== Dihydrogenistein ==

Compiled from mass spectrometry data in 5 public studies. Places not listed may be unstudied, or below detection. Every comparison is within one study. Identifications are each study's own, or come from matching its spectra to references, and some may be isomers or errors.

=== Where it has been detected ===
- feces (Mus musculus)  3 studies
- feces (Bos taurus)  1 study
- cecal contents (Mus musculus)  1 study
- feces (Mus musculus with Romboutsia ilealis)  1 study

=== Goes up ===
- cecal contents of C57 mice; DSS-induced colitis vs healthy control: 8.8× (n=8)